Small molecules in human whole blood after a 10-hour fast

Healthy young adult volunteers stopped eating and took only calorie-free drinks. Venous blood was drawn in the morning at 10 hours without food. A portion of whole blood was quenched immediately in cold methanol, which preserves labile intracellular metabolites, and analysed by hydrophilic-interaction LC-MS in negative ion mode. Red blood cells make up most of the cellular material, so their contents weigh heavily in whole-blood profiles.

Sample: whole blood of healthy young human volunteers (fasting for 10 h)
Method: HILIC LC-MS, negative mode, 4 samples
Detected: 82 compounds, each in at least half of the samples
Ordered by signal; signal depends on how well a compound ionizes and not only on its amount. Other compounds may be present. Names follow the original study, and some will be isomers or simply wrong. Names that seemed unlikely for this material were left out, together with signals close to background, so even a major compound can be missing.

ATP
Glutathione disulfide
Diphosphoglyceric acid
Uric acid
1,5-Anhydroglucitol
2-Aminobutyric acid
Glucose
Glutamine
Leucine
Taurine
Tryptophan
Ketoleucine
Phenylalanine
Isoleucine
Glutamic acid
Ergothioneine
Citric acid
Gluconic acid
UDP-glucose
Indoxyl sulfate
Valine
Aspartic acid
Histidine
Creatinine
GTP
Glycochenodeoxycholic acid
Arginine
Chenodeoxycholic acid
Creatine
Hippuric acid
NAD+
Threonine
Glucose 6-phosphate
Glyceric acid
UDP-N-acetylglucosamine
AMP
Proline
Tyrosine
GDP-glucose
Lysine
Malic acid
Methionine
3-Methyl-2-oxobutanoic acid
2-Oxobutanoic acid
Serine
Citrulline
Asparagine
1-Methyladenosine
NADP+
myo-Inositol
UMP
Ornithine
Ophthalmic acid
Uridine
UDP-glucuronic acid
Citramalic acid
IMP
Hypoxanthine
Quinolinic acid
Glycerophosphoric acid
GDP
3-Hydroxybutyric acid
CAR 2:0
Pantothenic acid
UTP
Sedoheptulose 7-phosphate
Pentose phosphate
Succinic acid
Nicotinamide
Phosphocreatine
CDP-choline
N-Acetylaspartic acid
CTP
2-Hydroxybutyric acid
N-Acetylglutamic acid
CDP-ethanolamine
ADP
Xanthine
S-Methylergothioneine
2-Oxoglutaric acid
GMP
UDP

ATP, glutathione disulfide and 2,3-diphosphoglycerate stand far above everything else. ATP and 2,3-diphosphoglycerate are abundant inside red cells, and the disulfide signal likely includes red-cell glutathione oxidised during handling. Ergothioneine and 2-aminobutyrate, the precursor of ophthalmic acid, also rank high.